# Cer 18:1;O2/25:1

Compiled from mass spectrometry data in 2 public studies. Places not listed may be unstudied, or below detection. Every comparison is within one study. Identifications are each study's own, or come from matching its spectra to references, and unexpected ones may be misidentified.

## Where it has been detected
* blood (Homo sapiens) [1 study]
* blood plasma (Homo sapiens) [1 study]
* brain (Mus musculus) [1 study]